## Metabolites detected in chicken breast muscle by negative-mode reverse-phase LC-MS

Pectoralis major muscle was taken from three-month-old female chickens of two breeds, the indigenous Lueyang Silky Fowl and the commercial White Leghorn, after a 12-hour fast. Metabolites were extracted with cold methanol and acetonitrile and profiled by untargeted reverse-phase liquid chromatography–mass spectrometry in negative ion mode. This page lists the compounds identified across all birds of both breeds together.

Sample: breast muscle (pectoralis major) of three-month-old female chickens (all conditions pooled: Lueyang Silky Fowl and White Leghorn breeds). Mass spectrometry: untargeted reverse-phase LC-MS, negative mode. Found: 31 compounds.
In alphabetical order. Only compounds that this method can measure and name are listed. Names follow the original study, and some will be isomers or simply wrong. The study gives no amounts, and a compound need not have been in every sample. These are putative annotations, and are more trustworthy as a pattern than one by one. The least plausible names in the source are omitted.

3-Hydroxybutyric acid
3-Phosphoglyceric acid
ADP
ADP-ribose
Carnosine
Citric acid
CMP
FA 20:4
FA 22:6
FMN
Glutamine
GMP
Histidine
LPE 18:1
Malic acid
N-Acetylalanine
N-Acetylaspartic acid
NAD+
NADH
Ophthalmic acid
Pantothenic acid
Phenylalanine
Serine
Taurine
Threonine
Tryptophan
UDP-galactose
UMP
Uric acid
Uridine
Xanthine

The histidine-containing dipeptide carnosine, which acts as an intracellular pH buffer and antioxidant in skeletal muscle, is among the identified compounds. Intermediates of energy metabolism, including citric acid, malic acid, 3-phosphoglyceric acid, NAD+ and NADH, are also present, alongside nucleotides and purine breakdown products such as xanthine and uric acid. Ophthalmic acid, a glutathione analogue, was detected as well.